## Small molecules in blood plasma of Holstein dairy cows on the day of calving (negative-ion LC-MS)

Holstein cows in late pregnancy were housed together for the three weeks before their expected calving date. This control group received no chromium propionate, a trace-mineral supplement thought to improve insulin sensitivity. Tail-vein blood was drawn into heparin tubes on the day of calving, and the plasma was profiled by untargeted reverse-phase LC-MS in negative-ion mode.

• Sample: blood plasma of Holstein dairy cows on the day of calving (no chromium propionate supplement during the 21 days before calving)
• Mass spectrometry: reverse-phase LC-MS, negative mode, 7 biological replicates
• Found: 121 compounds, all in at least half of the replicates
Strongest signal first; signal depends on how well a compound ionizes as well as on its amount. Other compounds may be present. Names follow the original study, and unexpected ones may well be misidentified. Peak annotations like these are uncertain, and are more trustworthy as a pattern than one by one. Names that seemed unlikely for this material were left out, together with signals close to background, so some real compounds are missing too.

• Hippuric acid
• Stearic acid
• LPC 16:0
• Ketoleucine
• LPC 18:0
• LPC 18:1
• 3-Hydroxybutyric acid
• LPC 18:2
• Arachidonic acid
• Phenylacetylglycine
• 2-Hydroxy-3-methylbutyric acid
• Uric acid
• Indoxyl sulfate
• Glycocholic acid
• Dihomo-gamma-linolenic acid
• Isovalerylglycine
• Adrenic acid
• Deoxycholic acid
• LPC 20:4
• Elaidic acid
• LPC 16:1
• 3-Methyl-2-oxobutanoic acid
• Azelaic acid
• Glucose
• Glycodeoxycholic acid
• Docosapentaenoic acid
• LPC 18:3
• Docosahexaenoic acid
• EPA
• LPE 18:2
• Allantoin
• 4-Hydroxyphenyllactic acid
• Isobutyrylglycine
• LPC 14:0
• Glutamine
• LPE 18:1
• Tiglylglycine
• Hexadecanedioic acid
• 2-Hydroxycaproic acid
• FA 20:2
• Indolelactic acid
• FA 20:1
• LPC 17:0
• Tyrosine
• LPC 17:1
• LPE 18:0
• LPE 20:4
• Suberic acid
• FA 22:5
• LPC 20:5
• 4-Acetamidobutanoic acid
• Catechol
• Acetylglycine
• Threonic acid
• Taurine
• LPC 22:4
• Uridine
• LPC 15:0
• LPC 20:3
• LPC O-16:0
• 9,10-DiHOME
• Glutamic acid
• gamma-Glu-Leu
• Citrulline
• Ornithine
• 2-Oxoglutaric acid
• Pseudouridine
• Gluconic acid
• LPE O-16:1
• LPE O-18:0
• N-Acetylphenylalanine
• LPE O-18:1
• LPE 22:5
• LPC 20:2
• Desaminotyrosine
• LPE 20:3
• LPI 20:4
• 4-Hydroxyphenylpyruvic acid
• LPE 18:3
• 4-Hydroxybenzoic acid
• Estrone sulfate
• PC O-18:1_20:4
• Deoxyuridine
• 4-Ethylphenol
• 2-Aminoadipic acid
• Hydrocinnamic acid
• LPI 18:1
• LPC 22:5
• Chenodeoxycholic acid
• PC 18:0_22:6
• LPC 22:6
• Threonine
• PE O-16:1_18:1
• LPI 20:3
• PC 15:0_18:1
• LPE 20:5
• LPE O-18:2
• Carnosine
• Arginine
• LPI 16:0
• LPE 22:4
• LPE 16:1
• Glyceric acid
• LPI 18:2
• LPA 16:0
• MG 18:2
• PE O-18:1_20:3
• 3-Methoxy-4-hydroxyphenylglycol sulfate
• PC 14:0_18:2
• LPC 20:1
• Homovanillic acid
• PE O-16:1_18:2
• LPE 17:0
• Serine
• Lithocholic acid
• Xanthine
• N-Acetyltyrosine
• PE 18:1_20:4
• PE O-16:1_22:5
• Genistein
• Equol

Glycine conjugates of aromatic and branched-chain acids are prominent, including hippuric acid, phenylacetylglycine and isovalerylglycine, along with indoxyl sulfate, a product of gut microbial tryptophan breakdown. Lysophosphatidylcholines, free long-chain fatty acids and 3-hydroxybutyric acid also rank high, consistent with the fat mobilization that accompanies calving. Plant- and microbe-derived phenolics such as equol and genistein were detected and likely come from the diet.